Title: Ethanolamine

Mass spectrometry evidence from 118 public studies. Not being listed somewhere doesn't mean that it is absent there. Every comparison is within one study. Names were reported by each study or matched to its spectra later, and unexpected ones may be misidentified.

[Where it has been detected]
- blood plasma (Homo sapiens); 5 studies
- feces (Mus musculus); 5 studies
- feces (Homo sapiens); 4 studies
- urine (Homo sapiens); 4 studies
- leaf (Arabidopsis thaliana); 3 studies
- blood serum (Homo sapiens); 3 studies
- liver (Mus musculus); 3 studies
- shoot (Arabidopsis thaliana); 2 studies
- root (Arabidopsis thaliana); 2 studies
- cultured cells (Escherichia coli); 2 studies
- blood serum (Mus musculus); 2 studies
- leaf (Nicotiana tabacum); 2 studies
- cultured cells (Acinetobacter baumannii); 1 study
- leaf (Amaranthus caudatus); 1 study
- leaf (Amaranthus cruentus); 1 study
- leaf (Amaranthus hypochondriacus); 1 study
- seedling (Arabidopsis thaliana); 1 study
- cell suspension culture (Arabidopsis thaliana); 1 study
- seed (Arabidopsis thaliana); 1 study
- root (Arachis hypogaea); 1 study
- shoot (Arachis hypogaea); 1 study
- conidia (Aspergillus nidulans); 1 study
- grain (Avena sativa); 1 study
- taproot (Beta vulgaris); 1 study
- sperm (Bos javanicus); 1 study
- mammary gland (Bos taurus); 1 study
- guard cells (Brassica napus); 1 study
- cultured cells (Candida albicans); 1 study
- cultured cells (Candida glabrata); 1 study
- blood plasma (Canis lupus familiaris); 1 study
- skin (Capra hircus); 1 study
- needle (Cryptomeria fortunei); 1 study
- leaf (Cucumis sativus); 1 study
- larva (Danio rerio); 1 study
- cultured cells (Ditylum sp.); 1 study
- whole body (Drosophila melanogaster); 1 study
- cultured cells (Dunaliella sp.); 1 study
- fruit peel (Garcinia mangostana); 1 study
- tempeh (Glycine max with Rhizopus sp.); 1 study
- leaf (Glycine soja); 1 study
- root (Glycine soja); 1 study
- erythroblasts (Homo sapiens); 1 study
- heart (Homo sapiens); 1 study
- iPSC-derived cardiomyocytes (Homo sapiens); 1 study
- H1792 cells (Homo sapiens); 1 study
- THLE-2 cells (Homo sapiens); 1 study
- biliary organoids (Homo sapiens); 1 study
- sputum (Homo sapiens); 1 study
- saliva (Homo sapiens); 1 study
- HSC-3 cells (Homo sapiens); 1 study
- nasal mucus (Homo sapiens); 1 study
- ascending aorta (Homo sapiens); 1 study
- THP-1 cells (Homo sapiens); 1 study
- leaf (Hordeum vulgare); 1 study
- cultured cells (Klebsiella pneumoniae); 1 study
- aerial parts (Limoniastrum monopetalum); 1 study
- shoot (Lotus japonicus); 1 study
- seed (Medicago truncatula); 1 study
- cultured cells (Microchloropsis gaditana); 1 study
- colon contents (Mus musculus); 1 study
- heart left ventricle (Mus musculus); 1 study
- blood plasma (Mus musculus); 1 study
- gastrocnemius muscle (Mus musculus); 1 study
- brain (Mus musculus); 1 study
- cecal content (Mus musculus); 1 study
- urine (Mus musculus); 1 study
- kidney (Mus musculus); 1 study
- bone marrow-derived macrophages (Mus musculus); 1 study
- leaf (Nicotiana tabacum with Enterobacter hormaechei); 1 study
- blood plasma (Oryctolagus cuniculus); 1 study
- seed (Oryza sativa); 1 study
- rumen contents (Ovis aries); 1 study
- fruit (Panax ginseng); 1 study
- hepatopancreas (Penaeus vannamei); 1 study
- mycelium (Phytophthora nicotianae); 1 study
- leaf (Pisum sativum); 1 study
- phloem (Populus tremula); 1 study
- cambium (Populus tremula); 1 study
- expanding xylem (Populus tremula); 1 study
- mature xylem (Populus tremula); 1 study
- root (Populus tremula × Populus tremuloides); 1 study
- root (Populus trichocarpa); 1 study
- blood plasma (Rattus norvegicus); 1 study
- urine (Rattus norvegicus); 1 study
- feces (Rattus norvegicus); 1 study
- kidney (Rattus norvegicus); 1 study
- NRK-49F cells (Rattus norvegicus); 1 study
- lung (Rattus norvegicus); 1 study
- cultured cells (Salmonella enterica); 1 study
- tuber (Solanum tuberosum); 1 study
- cultured cells (Staphylococcus aureus); 1 study
- cultured cells (Streptococcus pneumoniae); 1 study
- embryo (Strongylocentrotus purpuratus); 1 study
- liver (Sus scrofa); 1 study
- cultured cells (Thalassiosira sp.); 1 study
- berry (Vitis vinifera); 1 study
- agricultural soil (microbial community); 1 study
- grassland soil (microbial community); 1 study
- rhizosphere soil (microbial community with Glycine max); 1 study

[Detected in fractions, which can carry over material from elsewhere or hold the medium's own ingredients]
- leaf surface, surface wash (Arabidopsis thaliana); 1 study
- cultured cells, cell extract (Escherichia coli); 1 study
- cell lysate, cell extract (Escherichia coli); 1 study
- leaf surface, surface exudates (Lactuca sativa with Escherichia coli); 1 study
- adipocytes differentiated from stromal vascular cells, culture medium (Mus musculus); 1 study

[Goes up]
- atg1Δ vs ATG1-complemented, 48 h after inoculation — Candida albicans cells grown in YPD batch culture — 1.5× (n=3)
- human serum vs RPMI medium — Staphylococcus aureus strain BPH2947 cells — 1.5× (n=6)
- 0.2 µM DZNep (4 days) vs DMSO — human erythroblasts differentiated in culture from cord blood CD34+ cells — 2.4× (n=3)
- cultivar Emerald Tassels vs Coral Fountain — leaves of 2-month-old greenhouse-grown Amaranthus caudatus plants — 2.2× (n=3)
- early-stage lung adenocarcinoma tumour vs paired normal adjacent tissue — resected lung tissue from patients with early-stage lung adenocarcinoma — 2.4× (n=65)

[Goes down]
- fresh PAH spike (phenanthrene, pyrene, benzo(a)pyrene; 100 d) vs unspiked soil — agricultural silty clay loam soil from a site with long-term PAH exposure, incubated 100 days in a greenhouse — 2.2× (n=4)
- ASN2 deletion vs wild type, both 3 h in DMEM — Candida glabrata cells incubated in DMEM — 1.9× (n=6)
- 48 h vs 24 h after inoculation (after glucose depletion), ATG1-complemented strain — Candida albicans cells grown in YPD batch culture — 8.6× (n=3)
- 72 h vs 24 h after inoculation (after glucose depletion), ATG1-complemented strain — Candida albicans cells grown in YPD batch culture — 9.4× (n=3)
- during vs before H2 production phase, Stm6Glc4 — Chlamydomonas reinhardtii cells from photobioreactor cultures — quantified only in Stm6Glc4 before H2 (n=3)
- NaCl stress (4 days) vs no salt — roots of hydroponically grown peanut (Arachis hypogaea cv. Luhua 14) seedlings — 1.8× (n=6)
- prolonged 300 mM mannitol vs water, lhy-10 RNAi line — roots of potted hybrid aspen (Populus tremula × P. tremuloides) plants — 1.6× (n=4)
- salt stress then 3-day recovery vs no salt — shoots of hydroponically grown peanut (Arachis hypogaea cv. Luhua 14) seedlings — 1.6× (n=6)
- refed with glucose (1 h) vs fasted, on control diet — bodies (thorax and abdomen) of adult male Drosophila melanogaster (w1118CS) — 1.8× (n=5)
- high sugar diet (7 days) vs control diet, both fasted — bodies (thorax and abdomen) of adult male Drosophila melanogaster (w1118CS) — 2× (n=5)
- high sugar diet (7 days) vs control diet, both refed with glucose — bodies (thorax and abdomen) of adult male Drosophila melanogaster (w1118CS) — 1.7× (n=5)